Gly-His

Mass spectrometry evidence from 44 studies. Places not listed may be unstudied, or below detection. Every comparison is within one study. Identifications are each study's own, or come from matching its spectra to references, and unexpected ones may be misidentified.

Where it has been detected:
• liver (Mus musculus); 7 studies
• feces (Mus musculus); 4 studies
• feces (Homo sapiens); 3 studies
• blood serum (Mus musculus); 3 studies
• saliva (Homo sapiens); 2 studies
• intestinal contents (Acrossocheilus fasciatus); 1 study
• whole body (Anopheles coluzzii with Plasmodium falciparum); 1 study
• whole larva (Bombyx mori); 1 study
• blood plasma (Canis lupus familiaris); 1 study
• hindgut (Cyprinus carpio); 1 study
• hindgut (Cyprinus carpio with Aeromonas hydrophila); 1 study
• liver (Eleutheronema tetradactylum); 1 study
• mycelium (Fusarium oxysporum); 1 study
• cecal contents (Gallus gallus); 1 study
• cecum (Gallus gallus); 1 study
• A549 cells (Homo sapiens); 1 study
• colon (Homo sapiens); 1 study
• left atrial appendage (Homo sapiens); 1 study
• hepatocellular carcinoma (Mus musculus); 1 study
• 4T1 tumor (Mus musculus); 1 study
• heart (Mus musculus); 1 study
• intestinal contents (Mus musculus); 1 study
• intestinal contents (Mus musculus with Escherichia coli); 1 study
• longissimus dorsi muscle (Oryctolagus cuniculus); 1 study
• longissimus dorsi muscle (Ovis aries); 1 study
• colon (Rattus norvegicus); 1 study
• cultured cells (Saccharomyces cerevisiae); 1 study
• intestine (Seriola dumerili); 1 study
• intestinal contents (Siniperca chuatsi); 1 study

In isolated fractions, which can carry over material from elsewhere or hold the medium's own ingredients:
• culture medium (Enterobacter ludwigii); 1 study
• cultured cells, culture medium (Enterococcus faecium); 1 study
• cultured cells, culture medium (Lacticaseibacillus rhamnosus); 1 study

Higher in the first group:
• feces of male C57BL/6J mice; azithromycin exposure vs no antibiotic: 6.3x (n=10)

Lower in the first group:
• human A549 lung carcinoma cells; Newcastle disease virus infection (MOI 3, 24 h) vs mock: 1.8x (n=5)
• conditioned MRS medium of Lacticaseibacillus rhamnosus M2b cultures; uric acid (6400 µmol/L, 48 h) vs MRS medium alone: 1.7x (n=6)